# Metabolites detected in coelomic fluid of the Zhikong scallop Azumapecten farreri

Coelomic fluid was drawn by syringe from healthy Zhikong scallops (Azumapecten farreri) and analysed by widely targeted LC-MS/MS covering both polar compounds and lipids. The survey was designed to find chemicals that scallops might release into the surrounding water, because fouling ascidians often settle on bivalve aquaculture gear. Only the identities of compounds are reported, not their amounts.

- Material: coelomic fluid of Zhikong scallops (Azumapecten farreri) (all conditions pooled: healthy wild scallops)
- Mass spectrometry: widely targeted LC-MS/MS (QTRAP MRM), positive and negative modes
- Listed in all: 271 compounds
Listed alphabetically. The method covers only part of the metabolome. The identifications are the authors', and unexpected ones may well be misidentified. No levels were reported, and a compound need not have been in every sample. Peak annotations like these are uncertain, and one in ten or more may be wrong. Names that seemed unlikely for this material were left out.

- 1-Methyladenine
- 1-Methyladenosine
- 1-Methylguanine
- 1-Methylguanosine
- 1-Methylhistidine
- 1-Methylinosine
- 12-HEPE
- 15-HEPE
- 18-HEPE
- 2'-Deoxyinosine 5'-monophosphate
- 2-Hydroxybutyric acid
- 2-Hydroxyglutaric acid
- 2-Hydroxyisocaproic acid
- 2-Methylguanosine
- 3-Methylhistidine
- 3-Methyluridine
- 4-Guanidinobutanoic acid
- 5'-Methylthioadenosine
- 5-Hydroxylysine
- 5-Methylcytidine
- 5-Methylcytosine
- 5-Methyluridine
- Adenine
- Adenosine
- ADP
- AMP
- Aspartic acid
- ATP
- CAR 10:0
- CAR 12:0
- CAR 14:0
- CAR 16:0
- CAR 16:1
- CAR 18:0
- CAR 18:1
- CAR 18:2
- CAR 2:0
- CAR 3:0
- CAR 4:0
- CAR 5:0
- CAR 6:0
- CAR 8:0
- Carnitine
- Cer 18:1;O2/16:0
- Cer 18:1;O2/18:0
- Choline
- Citric acid
- CMP
- Cys-Gly
- Cysteine
- Cytidine
- Cytosine
- dAMP
- Deoxycytidine
- Deoxyguanosine
- Deoxyuridine
- DG 16:0_16:1
- DG 16:0_18:0
- DG 16:0_18:1
- DG 16:0_20:5
- DG 16:0_22:6
- dTMP
- FA 16:1
- FA 18:1
- FA 18:2
- FA 20:1
- FA 20:4
- FA 20:5
- FA 22:5
- FA 22:6
- GABA
- GDP
- Glucose
- Glutamine
- Gly-Phe
- Glycerol 3-phosphate
- Glycerophosphocholine
- Glycine
- GMP
- Guanidoacetic acid
- Guanine
- Guanosine
- Heptadecanoic acid
- His-Val
- Histidine
- Hypoxanthine
- Ile-Arg
- Ile-Asp
- Ile-Gln
- Ile-Glu
- Ile-Leu
- Ile-Thr
- IMP
- Inosine
- Isocitric acid
- Isoleucine
- Kynurenine
- Lauric acid
- Leu-Ala
- Leu-Arg
- Leu-Asp
- Leu-Glu
- Leu-Gly
- Leu-Leu
- Leu-Thr
- Leu-Val
- Leucine
- LPC 14:0
- LPC 16:0
- LPC 16:1
- LPC 20:1
- LPC 20:4
- LPC 20:5
- LPC 22:5
- LPC 22:6
- LPC O-16:0
- LPE 16:0
- LPE 16:1
- LPE 18:0
- LPE 18:1
- LPE 20:1
- LPE 20:4
- LPE 20:5
- LPE 22:6
- Lys-Ala
- Lys-Asn
- Lys-Met
- Lys-Phe
- Lys-Pro
- Lys-Ser
- Lys-Thr
- Lys-Tyr
- Lys-Val
- Lysine
- Met-Asp
- Methionine
- Methionine sulfoxide
- myo-Inositol
- Myristic acid
- N-Acetylalanine
- N-Acetylglutamic acid
- N-Acetylputrescine
- N6,N6,N6-Trimethyllysine
- NAD+
- Nicotinic acid
- Ornithine
- Palmitic acid
- Pantothenic acid
- PC 14:0_16:0
- PC 16:0_16:0
- PC 16:0_16:1
- PC 16:0_18:2
- PC 16:0_20:4
- PC 16:0_20:5
- PC 16:0_22:5
- PC 16:0_22:6
- PC 18:0_20:5
- PC 18:0_22:6
- PC 18:1_18:1
- PC 18:1_18:2
- PC 18:1_20:4
- PC 18:1_20:5
- PC 18:1_22:6
- PE 16:0_18:1
- PE 16:0_20:4
- PE 16:0_20:5
- PE 16:0_22:6
- PE 18:0_20:4
- PE 18:0_20:5
- PE 18:0_22:5
- PE 18:0_22:6
- PE O-16:0_22:6
- PE O-18:0_20:4
- PE O-18:0_20:5
- PE O-18:0_22:6
- PE O-20:2_22:6
- PE P-16:0_20:5
- PE P-16:0_22:4
- PE P-16:0_22:5
- PE P-16:0_22:6
- PE P-18:0_20:4
- PE P-18:0_20:5
- PE P-18:0_22:4
- PE P-18:0_22:5
- PE P-18:0_22:6
- PE P-18:1_20:4
- PE P-18:1_20:5
- PE P-18:1_22:5
- PE P-18:1_22:6
- Pentadecanoic acid
- Phe-Ala
- Phe-Gly
- Phe-Pro
- Phenylalanine
- Phosphoenolpyruvic acid
- PI 18:0_20:5
- Pro-Ala
- Pro-Hyp
- Pro-Leu
- Pro-Phe
- Proline
- PS 18:0_20:5
- PS 18:0_22:5
- PS 18:0_22:6
- Pseudouridine
- Pyridoxal 5'-phosphate
- Pyridoxamine
- Pyridoxine
- Pyroglutamic acid
- Riboflavin
- S-Adenosylhomocysteine
- S-Adenosylmethionine
- Saccharopine
- Sedoheptulose 7-phosphate
- Serine
- Shinorine
- SPB 18:1;O2
- Stearic acid
- Taurine
- TG 14:0_14:0_16:0
- TG 14:0_14:0_16:1
- TG 14:0_16:0_16:0
- TG 14:0_16:0_16:1
- TG 14:0_16:0_18:1
- TG 14:0_16:0_18:2
- TG 14:0_16:1_18:1
- TG 14:0_16:1_18:2
- TG 16:0_16:0_16:0
- TG 16:0_16:0_16:1
- TG 16:0_16:0_18:0
- TG 16:0_16:0_18:1
- TG 16:0_16:0_22:6
- TG 16:0_16:1_16:1
- TG 16:0_16:1_18:1
- TG 16:0_16:1_18:2
- TG 16:0_16:1_20:4
- TG 16:0_16:1_20:5
- TG 16:0_16:1_22:6
- TG 16:0_18:0_18:0
- TG 16:0_18:0_18:1
- TG 16:0_18:0_18:2
- TG 16:0_18:0_20:4
- TG 16:0_18:1_18:1
- TG 16:0_18:1_18:2
- TG 16:0_18:1_20:1
- TG 16:0_18:1_20:4
- TG 16:0_18:1_22:6
- TG 16:0_18:2_18:2
- TG 16:0_18:2_20:4
- TG 16:0_18:2_20:5
- TG 16:0_18:2_22:6
- TG 16:1_16:1_18:1
- TG 16:1_18:1_18:1
- TG 16:1_18:1_18:2
- TG 18:0_18:0_18:0
- TG 18:0_18:0_18:1
- TG 18:0_18:1_18:1
- TG 18:0_18:1_18:2
- TG 18:0_18:2_22:6
- TG 18:1_18:1_18:1
- TG 18:1_18:1_18:2
- TG 18:1_18:2_18:2
- Threonine
- Thymidine
- Tryptophan
- Tyrosine
- UDP-glucose
- UMP
- Urea
- Uric acid
- Uridine

The lipids carry many long polyunsaturated chains, especially 20:5 and 22:6, including numerous ether-linked and plasmalogen phosphatidylethanolamines. Eicosapentaenoic acid-derived HEPEs are also present, consistent with the omega-3-rich lipids of marine bivalves. Shinorine, a UV-absorbing mycosporine-like amino acid made by algae and likely taken up through the diet, appears as well, and fluid drawn by syringe will include circulating cells as well as the fluid itself.